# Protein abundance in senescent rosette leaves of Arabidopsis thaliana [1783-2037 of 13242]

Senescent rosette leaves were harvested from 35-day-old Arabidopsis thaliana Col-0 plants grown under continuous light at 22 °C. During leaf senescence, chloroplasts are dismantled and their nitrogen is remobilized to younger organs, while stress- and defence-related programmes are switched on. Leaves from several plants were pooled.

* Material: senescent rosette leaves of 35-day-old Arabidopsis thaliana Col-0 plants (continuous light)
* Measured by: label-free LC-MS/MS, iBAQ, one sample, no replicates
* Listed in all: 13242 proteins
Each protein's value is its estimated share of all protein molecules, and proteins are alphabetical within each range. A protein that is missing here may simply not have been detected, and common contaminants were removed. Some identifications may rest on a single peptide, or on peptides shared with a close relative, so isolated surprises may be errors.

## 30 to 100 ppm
* ABC transporter I family member 6, chloroplastic (ABCI6) [Q9CAF5]
* Putative calcium-transporting ATPase 11, plasma membrane-type (ACA11) [Q9M2L4]
* ATP-citrate synthase beta chain protein 1 (ACLB-1) [Q9C522]
* AP-2 complex subunit alpha-2 (ALPHAC-AD) [Q8LPK4]
* Acyl-acyl carrier protein thioesterase ATL3, chloroplastic (ALT3) [Q8W583]
* THO complex subunit 4A (ALY1) [Q8L773]
* THO complex subunit 4B (ALY2) [Q8L719]
* Ammonium transporter 1 member 1 (AMT1-1) [P54144]
* Glucose-1-phosphate adenylyltransferase large subunit 3, chloroplastic (APL3) [P55231]
* Aminopeptidase P2 (APP2) [Q8RY11]
* Putative L-ascorbate peroxidase 6 (APX6) [Q8GY91]
* Amidophosphoribosyltransferase 2, chloroplastic (ASE2) [Q9STG9]
* Asparagine synthetase [glutamine-hydrolyzing] 2 (ASN2) [Q9LV77]
* 2-oxoadipate dioxygenase/decarboxylase, chloroplastic (At1g07040) [Q9LMJ7]
* Chitinase-like protein (At1g08530) [AT1G08530]
* Nodulin-related protein 2 (At1g13930) [Q9XI93]
* NADH dehydrogenase [ubiquinone] 1 beta subcomplex subunit 3-B (At1g14450) [Q9M9R9]
* At1g21080/T22I11_9 (At1g21080) [AT1G21080]
* Sks8 (At1g21850) [AT1G21850]
* Transmembrane emp24 domain-containing protein p24delta5 (At1g21900) [Q8RWM6]
* Probable protein phosphatase 2C 9 (At1g22280) [Q9LME4]
* E3 ubiquitin-protein ligase RNF170 (At1g22510) [AT1G22510]
* (thale cress) hypothetical protein (At1g23440) [AT1G23440]
* At1g27330 (At1g27350) [AT1G27350]
* GDSL esterase/lipase At1g28600 (At1g28600) [Q94F40]
* Coatomer subunit epsilon-1 (At1g30630) [Q9SA78]
* Inner membrane localized protein (At1g42960) [AT1G42960]
* ATP synthase subunit epsilon, mitochondrial (At1g51650) [Q96253]
* Serine-threonine kinase receptor-associated protein (At1g52730) [AT1G52730]
* Lectin-like protein At1g53070 (At1g53070) [Q9LNN2]
* WAS/WASL-interacting family protein (At1g55160) [AT1G55160]
* S-adenosyl-L-methionine-dependent methyltransferases superfamily protein (At1g55450) [AT1G55450]
* NAD(P)-binding Rossmann-fold superfamily protein (At1g66130) [AT1G66130]
* Phenylalanine--tRNA ligase beta subunit, cytoplasmic (At1g72550) [Q9SGE9]
* Uncharacterized protein At1g76010 (At1g76010) [AT1G76010]
* AT1G77420
* AT1G80030 protein (At1g80030) [AT1G80030]
* Pyridoxamine 5'-phosphate oxidase family protein (At2g04690) [AT2G04690]
* Transmembrane protein 256 homolog (At2g04900) [AT2G04900]
* Elongation factor 1-delta 2 (At2g18110) [Q9SI20]
* DUF1279 domain-containing protein (At2g20940) [AT2G20940]
* Protein MEMO1 (At2g25280) [AT2G25280]
* At2g31490 (At2g31490) [AT2G31490]
* AT2G32090
* Apoptosis inhibitory protein 5 (API5) (At2g34040) [AT2G34040]
* AT2G34250 protein (At2g34250) [AT2G34250]
* Ureidoglycolate hydrolase (At2g35810) [AT2G35810]
* Uncharacterized protein At2g35820 (At2g35820) [AT2G35820]
* Eukaryotic translation initiation factor 2 subunit alpha homolog (At2g40290) [Q9SIZ2]
* Phosphoenolpyruvate carboxylase family protein (At2g43180) [AT2G43180]
* Eukaryotic translation initiation factor 3 subunit M (At3g02200) [AT3G02200]
* Putative 4-hydroxy-4-methyl-2-oxoglutarate aldolase 1 (At3g02770) [Q9M8R9]
* Tryptophan--tRNA ligase, cytoplasmic (At3g04600) [Q9SR15]
* Transmembrane protein (At3g07460) [AT3G07460]
* (thale cress) hypothetical protein (At3g11800) [AT3G11800]
* Uncharacterized protein At3g12050 (At3g12050) [AT3G12050]
* Glucan endo-1,3-beta-glucosidase 4 (At3g13560) [Q94CD8]
* Phosphorylated adapter RNA export protein (At3g20430) [AT3G20430]
* Enoyl-[acyl-carrier-protein] reductase, mitochondrial (At3g45770) [Q8LCU7]
* AT3G52230
* Pyruvate kinase (At3g52990) [AT3G52990]
* Enoyl reductase (ER) domain-containing protein (At3g56460) [AT3G56460]
* TBCC domain-containing protein 1 (At3g57890) [AT3G57890]
* Phosphoglycerate mutase family protein (At3g60415) [AT3G60415]
* Phosphoglycerate mutase family protein (At3g60450) [AT3G60450]
* Uncharacterized protein At3g62360 (At3g62360) [AT3G62360]
* small monomeric GTPase (At3g62560) [AT3G62560]
* At4g01897 (At4g01897) [AT4G01897]
* NAD(P)-binding Rossmann-fold superfamily protein (At4g09750) [AT4G09750]
* Thioredoxin family protein (At4g10000) [AT4G10000]
* Protein phosphatase methylesterase 1 (At4g10050) [AT4G10050]
* Isoleucine--tRNA ligase, cytoplasmic (At4g10320) [F4JLM5]
* Uncharacterized protein (At4g13180) [AT4G13180]
* RNA-binding (RRM/RBD/RNP motifs) family protein (At4g13860) [AT4G13860]
* AT4G17100
* (thale cress) hypothetical protein (At4g21620) [AT4G21620]
* Band 7 domain-containing protein (At4g27585) [AT4G27585]
* Rhodanese-like domain-containing protein 14, chloroplastic (At4g27700) [Q94A65]
* AT4G29260
* Xaa-Pro dipeptidase (At4g29490) [AT4G29490]
* FGGY carbohydrate kinase domain-containing protein (At4g30310) [AT4G30310]
* PI-PLC X domain-containing protein At5g67130 (At4g36945) [AT4G36945]
* AT5G05480
* Classical AGP protein (At5g11680) [AT5G11680]
* Uncharacterized protein (At5g11810) [AT5G11810]
* AT5G16550
* DUF7733 domain-containing protein (At5g23920) [AT5G23920]
* (thale cress) hypothetical protein (At5g24165) [AT5G24165]
* 30S ribosomal protein (At5g24490) [AT5G24490]
* AT5G36210
* AT5G37360
* DSBA-like thioredoxin domain-containing protein (At5g38900) [AT5G38900]
* AT5G41970
* Pyridine nucleotide-disulfide oxidoreductase domain-containing protein 2 (At5g49555) [AT5G49555]
* Trafficking protein particle complex subunit (At5g54750) [AT5G54750]
* Probable NAD(P)H dehydrogenase (quinone) FQR1-like 3 (At5g58800) [Q9LUX9]
* Thioredoxin X, chloroplastic (ATHX) [Q8LD49]
* NADPH--cytochrome P450 reductase 2 (ATR2) [Q9SUM3]
* Embryo-specific protein ATS3B (ATS3B) [Q6NPM5]
* Branched-chain-amino-acid aminotransferase 3, chloroplastic (BCAT3) [Q9M401]
* Beta-galactosidase 10 (BGAL10) [Q9FN08]
* Beta-galactosidase 8 (BGAL8) [Q9SCV4]
* Protein BOLA4, chloroplastic/mitochondrial (BOLA4) [Q9LF68]
* Binding partner of ACD11 1 (BPA1) [Q9LFD5]
* Cell wall / vacuolar inhibitor of fructosidase 1 (C/VIF1) [F4HWQ8]
* Probable cinnamyl alcohol dehydrogenase 1 (CAD1) [Q9CAI3]
* Protein C2-DOMAIN ABA-RELATED 10 (CAR10) [Q9ZVF1]
* Cytochrome b5 isoform A (CB5-A) [Q9FDW8]
* Protein COFACTOR ASSEMBLY OF COMPLEX C SUBUNIT B CCB1, chloroplastic (CCB1) [Q9LSE4]
* Probable pectin methylesterase CGR2 (CGR2) [Q9M2Y6]
* Cystathionine gamma-synthase 1, chloroplastic (CGS1) [P55217]
* Magnesium-chelatase subunit ChlI-2, chloroplastic (CHLI2) [Q5XF33]
* 3-hydroxyisobutyryl-CoA hydrolase 1 (CHY1) [Q9LKJ1]
* ATP-dependent Clp protease proteolytic subunit-related protein 4, chloroplastic (CLPR4) [Q8LB10]
* ATP-dependent Clp protease ATP-binding subunit CLPT1, chloroplastic (CLPT1) [Q93WL3]
* Cellulose synthase-like protein G2 (CSLG2) [Q8VYR4]
* COP9 signalosome complex subunit 5a (CSN5A) [Q8LAZ7]
* Cold shock protein 2 (CSP2) [Q41188]
* Amine oxidase [copper-containing] gamma 1 (CuAOgamma1) [Q8H1H9]
* Thioredoxin-like protein CXXS1 (CXXS1) [Q8LDI5]
* Cytochrome c1 2, heme protein, mitochondrial (CYC1-2) [Q9FKS5]
* Cyclase-like protein 2 (CYCLASE2) [Q94JT5]
* Bifunctional dihydrocamalexate synthase/camalexin synthase (CYP71B15) [Q9LW27]
* Cytochrome P450 71B26 (CYP71B26) [Q9LTL0]
* Bifunctional L-3-cyanoalanine synthase/cysteine synthase D2 (CYSD2) [Q9SXS7]
* D-2-hydroxyglutarate dehydrogenase, mitochondrial (D2HGDH) [O23240]
* Protease Do-like 5, chloroplastic (DEGP5) [Q9SEL7]
* Protein DMP1 (DMP1) [Q9LVF4]
* Eukaryotic initiation factor 4A-III homolog (EIF4A3) [Q94A52]
* DnaJ protein ERDJ3B (ERDJ3B) [Q9LZK5]
* Protein EXORDIUM-like 2 (EXL2) [Q9FE06]
* Expansin-A6 (EXPA6) [Q38865]
* Bifunctional riboflavin kinase/FMN phosphatase (FHY) [Q84MD8]
* Flowering locus K homology domain (FLK) [Q9SR13]
* Clustered mitochondria protein (FMT) [F4J5S1]
* ATP-dependent zinc metalloprotease FTSH 4, mitochondrial (FTSH4) [O80983]
* Cell division protein FtsZ homolog 2-2, chloroplastic (FTSZ2-2) [Q9LXJ0]
* Phytochrome-associated serine/threonine-protein phosphatase 3 (FYPP3) [Q9LHE7]
* Glycerophosphodiester phosphodiesterase GDPDL4 (GDPDL4) [Q9FJ62]
* Putative GDP-L-fucose synthase 2 (GER2) [Q9LMU0]
* ATPase GET3D, chloroplastic (GET3D) [Q6DYE4]
* Glutathione hydrolase 3 (GGT3) [Q9M0G0]
* Nitrogen regulatory protein P-II homolog (GLB1) [Q9ZST4]
* Glyoxylate/succinic semialdehyde reductase 2, chloroplastic (GLYR2) [F4I907]
* 14-3-3-like protein GF14 omega (GRF2) [Q01525]
* Monothiol glutaredoxin-S14, chloroplastic (GRXS14) [Q84Y95]
* Hypersensitive-induced response protein 3 (HIR3) [Q9SRH6]
* HON5 [AT1G48620]
* Indole glucosinolate O-methyltransferase 5 (IGMT5) [Q9SRD4]
* 3-isopropylmalate dehydrogenase 2, chloroplastic (IMDH2) [P93832]
* 4-diphosphocytidyl-2-C-methyl-D-erythritol kinase, chloroplastic (ISPE) [O81014]
* SNF1-related protein kinase catalytic subunit alpha KIN10 (KIN10) [Q38997]
* Long chain acyl-CoA synthetase 7, peroxisomal (LACS7) [Q8LKS5]
* Photosystem I chlorophyll a/b-binding protein 2, chloroplastic (LHCA2) [Q9SYW8]
* Extradiol ring-cleavage dioxygenase (LIGB) [Q949R4]
* Protein SUPPRESSOR OF NPR1-1 CONSTITUTIVE 4 (LRK10L-2.6) [D7SFH9]
* Leucine-rich repeat extensin-like protein 5 (LRX5) [Q9SN46]
* Sm-like protein LSM2 (LSM2) [Q1H595]
* Sm-like protein LSM3B (LSM3B) [Q9C6K5]
* Dihydrolipoyllysine-residue acetyltransferase component 4 of pyruvate dehydrogenase complex, chloroplastic (LTA2) [Q9SQI8]
* Non-specific lipid transfer protein GPI-anchored 13 (LTPG13) [O64864]
* Protein mago nashi homolog (MAGO) [O23676]
* Methylthioalkylmalate synthase 1, chloroplastic (MAM1) [Q9FG67]
* Methylthioalkylmalate synthase 3, chloroplastic (MAM3) [Q9FN52]
* Methylcrotonoyl-CoA carboxylase subunit alpha, mitochondrial (MCCA) [Q42523]
* GrpE protein homolog 2, mitochondrial (Mge2) [Q8LB47]
* MLP-like protein 28 (MLP28) [Q9SSK9]
* Mitogen-activated protein kinase 4 (MPK4) [Q39024]
* WD-40 repeat-containing protein MSI4 (MSI4) [O22607]
* Peptide methionine sulfoxide reductase B5 (MSRB5) [Q9ZS91]
* Acyl carrier protein 2, mitochondrial (MTACP2) [O80800]
* Methylthioribose kinase (MTK) [Q9C6D2]
* Mitochondrial outer membrane import complex protein METAXIN (MTX1) [O64471]
* Diphosphomevalonate decarboxylase MVD1, peroxisomal (MVD1) [O23722]
* Adenine DNA glycosylase (MYH) [F4JRF4]
* N-terminal acetyltransferase A complex auxiliary subunit NAA15 (NAA15) [Q8VZM1]
* Internal alternative NAD(P)H-ubiquinone oxidoreductase A2, mitochondrial (NDA2) [O80874]
* Alternative NAD(P)H-ubiquinone oxidoreductase C1, chloroplastic/mitochondrial (NDC1) [Q8GXR9]
* NAD(P)H-quinone oxidoreductase subunit K, chloroplastic (ndhK) [P56756]
* Nuclear transcription factor Y subunit B-2 (NFYB2) [Q9FGJ3]
* NifU-like protein 4, mitochondrial (NIFU4) [Q9LIG6]
* Phosphoethanolamine N-methyltransferase 2 (NMT2) [Q944H0]
* NQR [AT1G49670]
* Proline--tRNA ligase, chloroplastic/mitochondrial (OVA6) [Q9FYR6]
* Glutamine--tRNA ligase, cytoplasmic (OVA9) [Q8W4F3]
* Proteasome subunit alpha type-6-A (PAA1) [O81146]
* Polyadenylate-binding protein 4 (PAB4) [O22173]
* Pectin acetylesterase 12 (PAE12) [Q9SFF6]
* Phytanoyl-CoA dioxygenase (PAHX) [Q9ZVF6]
* Bifunctional aspartate aminotransferase and glutamate/aspartate-prephenate aminotransferase (PAT) [Q9SIE1]
* Protein disulfide isomerase-like 1-3 (PDIL1-3) [Q8VX13]
* [Pyruvate dehydrogenase (acetyl-transferring)] kinase, mitochondrial (PDK) [Q9SBJ1]
* 15-cis-phytoene desaturase, chloroplastic/chromoplastic (PDS) [Q07356]
* Peroxisomal membrane protein 11D (PEX11D) [O80845]
* ATP-dependent 6-phosphofructokinase 3 (PFK3) [Q94AA4]
* Polygalacturonase inhibitor 1 (PGIP1) [Q9M5J9]
* 6-phosphogluconolactonase 3, chloroplastic (PGL3) [Q84WW2]
* Pleckstrin homology domain-containing protein 1 (PH1) [Q9ST43]
* Protein POST-ILLUMINATION CHLOROPHYLL FLUORESCENCE INCREASE, chloroplastic (PIFI) [Q9LVZ5]
* Soluble inorganic pyrophosphatase 5 (PPA5) [O82597]
* Proton pump-interactor 1 (PPI1) [O23144]
* Phosphoribosylformylglycinamidine cyclo-ligase, chloroplastic (PUR5) [Q05728]
* Abscisic acid receptor PYL1 (PYL1) [Q8VZS8]
* Ras-related protein RABA1c (RABA1C) [Q9FK68]
* Ras-related protein RABG3a (RABG3A) [Q948K8]
* Ras-related protein RABG3e (RABG3E) [Q9XI98]
* Low-temperature-induced 78 kDa protein (RD29A) [Q06738]
* Protein RETICULATA-RELATED 3, chloroplastic (RER3) [Q9C9Z2]
* Trifunctional UDP-glucose 4,6-dehydratase/UDP-4-keto-6-deoxy-D-glucose 3,5-epimerase/UDP-4-keto-L-rhamnose-reductase RHM2 (RHM2) [Q9LPG6]
* Large ribosomal subunit protein uL11c (RPL11) [Q9MAP3]
* Large ribosomal subunit protein uL13z (RPL13AA) [Q9SFU1]
* Large ribosomal subunit protein eL43y (RPL37AC) [Q8RXU5]
* Large ribosomal subunit protein uL3c (RPL3A) [Q9SKX4]
* 26S proteasome non-ATPase regulatory subunit 6 homolog (RPN7) [Q93Y35]
* Small ribosomal subunit protein eS12y (RPS12C) [Q9SKZ3]
* Ribosome-recycling factor, chloroplastic (RRF) [Q9M1X0]
* Subtilisin-like protease SBT3.5 (SBT3.5) [Q9MAP7]
* Serine carboxypeptidase-like 42 (SCPL42) [Q9FH05]
* Short-chain dehydrogenase reductase 3a (SDR3a) [O80713]
* Protein transport protein SEC24 B (SEC24B) [Q9M291]
* Protein transport protein SEC31 homolog B (SEC31B) [Q8L611]
* Protein translocase subunit SECA1, chloroplastic (SECA1) [Q9SYI0]
* Protein SIEVE ELEMENT OCCLUSION B (SEOB) [Q9SS87]
* Serine hydroxymethyltransferase 2, mitochondrial (SHM2) [Q94C74]
* Protein SUPPRESSOR OF K(+) TRANSPORT GROWTH DEFECT 1 (SKD1) [Q9ZNT0]
* Cycloartenol-C-24-methyltransferase (SMT1) [Q9LM02]
* Protein SUPPRESSOR OF QUENCHING 1, chloroplastic (SOQ1) [Q8VZ10]
* 3-isopropylmalate dehydratase small subunit 2 (SSU2) [Q9ZW84]
* Probable glycosyltransferase STELLO2 (STL2) [Q9SCN0]
* SEC12-like protein 2 (STL2P) [Q39221]
* Rhodanese-like domain-containing protein 11, chloroplastic (STR11) [Q0WWT7]
* SufE-like protein 1, chloroplastic/mitochondrial (SUFE1) [Q84W65]
* Syntaxin-22 (SYP22) [P93654]
* Protein trichome birefringence-like 40 (TBL40) [Q67XC4]
* Protein TEEBE (TEB) [O22940]
* Eukaryotic translation initiation factor 3 subunit E (TIF3E1) [Q9C5Z3]
* Eukaryotic initiation factor 4A-2 (TIF4A-2) [P41377]
* Transmembrane 9 superfamily member 1 (TMN1) [Q940G0]
* Thiamine pyrophosphokinase 1 (TPK1) [B9DGU7]
* Transportin-1 (TRN1) [Q8H0U4]
* Tryptophan synthase alpha chain (TRPA1) [O22765]
* Valine--tRNA ligase, mitochondrial 1 (TWN2) [P93736]
* Ubiquitin-conjugating enzyme E2 13 (UBC13) [Q42541]
* Ubiquitin-conjugating enzyme E2 2 (UBC2) [P42745]
* Ubiquitin C-terminal hydrolase 12 (UBP12) [Q9FPT1]
* UDP-glycosyltransferase 71B1 (UGT71B1) [Q9LSY9]
* UDP-glycosyltransferase 71C5 (UGT71C5) [Q9FE68]
* UDP-glycosyltransferase 92A1 (UGT92A1) [Q9LXV0]
* UMP-CMP kinase 3 (UMK3) [O04905]
* Urease accessory protein G (UREG) [O64700]
* V-type proton ATPase subunit a2 (VHA-a2) [Q9SJT7]
* Villin-3 (VLN3) [O81645]
* Vacuolar protein sorting-associated protein 26B (VPS26B) [Q9T091]
* RNA-binding protein Y14 (Y14) [F4I9J7]
* Zeta-carotene desaturase, chloroplastic/chromoplastic (ZDS1) [Q38893]